## alpha-CMBHC glucuronide

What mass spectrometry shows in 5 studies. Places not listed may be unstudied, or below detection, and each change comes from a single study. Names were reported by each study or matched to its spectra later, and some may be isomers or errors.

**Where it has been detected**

- blood plasma (Homo sapiens) | 2 studies
- urine (Homo sapiens) | 1 study
- blood serum (Homo sapiens) | 1 study
- liver (Mus musculus) | 1 study

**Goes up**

- antibiotic treatment vs untreated, in feces of female C57BL/6J mice: quantified only in antibiotics (n=8)
- postnatal day 56 vs postnatal day 21, vehicle-treated, in liver of C57BL/6 mice: 2.2× (n=6)